Homomethionine

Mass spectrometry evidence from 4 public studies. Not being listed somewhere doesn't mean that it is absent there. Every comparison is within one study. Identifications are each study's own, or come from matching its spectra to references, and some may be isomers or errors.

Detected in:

- leaf (Arabidopsis thaliana): 1 study
- leaf (Arabidopsis thaliana with Pseudomonas syringae): 1 study
- cell suspension culture (Arabidopsis thaliana): 1 study
- mesophyll cells (Brassica napus): 1 study
- guard cells (Brassica napus): 1 study